# Antheraxanthin

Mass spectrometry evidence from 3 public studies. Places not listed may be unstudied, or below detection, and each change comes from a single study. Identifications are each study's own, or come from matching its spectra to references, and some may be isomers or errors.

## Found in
  berry (Vitis vinifera)  2 studies
  cultured cells (Chlamydomonas reinhardtii)  1 study

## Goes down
  harvest (E-L 38) vs early green berry (E-L 31), well-watered [whole berries of field-grown Vitis vinifera cv. Merlot]: 1.7x (n=8)